# CAR 18:2;OH

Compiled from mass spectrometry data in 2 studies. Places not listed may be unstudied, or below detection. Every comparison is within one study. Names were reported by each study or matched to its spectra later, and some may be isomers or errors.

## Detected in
  dried blood spot (Homo sapiens): 1 study
  heart ventricle (Mus musculus): 1 study

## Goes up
  heart ventricle tissue of mice; high-fat diet vs chow, wild type at 4 months: 5.1x (n=10)
  heart ventricle tissue of mice; high-fat diet vs chow, wild type at 10 months: 4.3x (n=6)
  heart ventricle tissue of mice; high-fat diet vs chow, ob/ob at 2 months: 4.5x (n=10)
  heart ventricle tissue of mice; high-fat diet vs chow, ob/ob at 4 months: 3.6x (n=9)
  heart ventricle tissue of mice; high-fat diet vs chow, ob/ob at 10 months: 2.8x (n=10)